Title: GlcCer 36:1;O2

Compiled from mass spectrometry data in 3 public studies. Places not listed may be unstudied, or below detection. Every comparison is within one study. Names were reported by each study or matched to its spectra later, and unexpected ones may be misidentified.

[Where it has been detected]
- blood plasma (Homo sapiens) [1 study]
- THP-1 macrophages (Homo sapiens) [1 study]
- alveolar macrophages (Mus musculus) [1 study]